## Metabolites detected in honey bee (Apis mellifera) queen hemolymph by positive-mode LC-MS

Hemolymph, the circulating fluid of insects, was drawn from the dorsal aorta of newly emerged honey bee queens and analysed by untargeted reverse-phase liquid chromatography–mass spectrometry. The queens came from a study in which fourth-instar larvae received either a solvent control or a sub-lethal dose of amitraz, an in-hive acaricide that acts on octopamine receptors. Each sample was hemolymph pooled from several queens, and this list combines both groups.

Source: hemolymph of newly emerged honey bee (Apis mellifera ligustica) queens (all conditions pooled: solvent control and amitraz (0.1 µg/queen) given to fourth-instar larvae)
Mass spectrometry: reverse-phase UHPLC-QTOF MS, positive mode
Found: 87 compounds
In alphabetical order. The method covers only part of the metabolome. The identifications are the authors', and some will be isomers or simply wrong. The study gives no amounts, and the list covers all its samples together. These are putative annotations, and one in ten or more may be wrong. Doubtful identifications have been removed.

2-Aminoadipic acid
5'-Methylthioadenosine
ADP
Ala-Phe
AMP
Arginine
CAR 14:0
CAR 16:0
CAR 18:0
CAR 18:1
CAR 2:0
Carnitine
Citric acid
Citrulline
DOPA
Dopamine
FAD
Gln-Phe
Glu-Ala
Glu-Gly
Glu-Met
Glu-Thr
Glu-Tyr
Glu-Val
Glucose
Glucose 6-phosphate
Glutamine
Glutathione disulfide
Glycerophosphocholine
Guanine
Guanosine
Histidine
Hypoxanthine
Ile-Thr
Inosine
Kynurenic acid
Kynurenine
Leu-Asp
LPC 18:1
LPC 18:2
LPC 18:3
LPE 16:1
LPE 18:0
LPE 18:2
Lysine
Methionine
Methionine sulfoxide
N-Acetylglutamic acid
N-Acetylputrescine
Nicotinamide
Nicotinic acid
Pantothenic acid
PC 16:0_16:0
PC 16:0_18:1
PC 16:0_18:2
PC 18:1_18:1
Phe-Asp
Phe-Glu
Phe-Gly
Phe-Lys
Phe-Pro
Phenylalanine
Pro-His
Pro-Ile
Pro-Met
Pro-Pro
Pro-Tyr
Pro-Val
Proline
Riboflavin
S-Adenosylhomocysteine
Ser-Pro
Serotonin
Spermidine
Sucrose
Thr-Glu
Trp-Asp
Trp-Glu
Trp-His
Trp-Pro
Tyr-Glu
Tyr-Leu
Tyr-Lys
Tyrosine
Val-Glu
Val-Val
Xanthosine

The annotated compounds are mostly small polar metabolites: free amino acids and many short dipeptides, acylcarnitines with carnitine itself, lysophospholipids and phosphatidylcholines, and nucleotides, nucleosides and purine bases such as AMP, ADP, inosine and hypoxanthine. Tryptophan and tyrosine derivatives also appear, including kynurenine, kynurenic acid, serotonin, DOPA and dopamine. The list gives identities only, with no amounts, so it says nothing about which compounds dominate.